## PI 32:1

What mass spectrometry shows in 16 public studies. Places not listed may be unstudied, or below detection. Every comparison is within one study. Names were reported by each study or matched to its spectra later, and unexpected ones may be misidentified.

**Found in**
- CHO-K1 cells (Cricetulus griseus); 2 studies
- cultured cells (Saccharomyces cerevisiae); 2 studies
- whole body (Anopheles coluzzii with Plasmodium falciparum); 1 study
- CHO-DXB11 cells (Cricetulus griseus); 1 study
- MDA-MB-468 cells (Homo sapiens); 1 study
- Huh7 cells (Homo sapiens); 1 study
- heart left ventricle (Homo sapiens); 1 study
- A549 cells (Homo sapiens); 1 study
- blood plasma (Homo sapiens); 1 study
- HepG2 cells (Homo sapiens); 1 study
- esophageal squamous cell carcinoma cells (Homo sapiens); 1 study
- inner ear (Mus musculus); 1 study
- cultured cells (Schizosaccharomyces pombe); 1 study

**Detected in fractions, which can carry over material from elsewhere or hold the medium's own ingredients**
- flight muscle, mitochondria (Drosophila melanogaster); 1 study
- liver, microsomes (Gadus morhua); 1 study

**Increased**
- cwh43 G753R mutant vs wild type, in Schizosaccharomyces pombe cells: 2.3x (n=4)
- palmitate (0.25 mM, 24 h) vs untreated, in human HepG2 hepatoma cells: 2.3x (n=3)

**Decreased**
- vacuole-targeted CFAse vs empty vector, in Saccharomyces cerevisiae cells: 1.8x (n=3)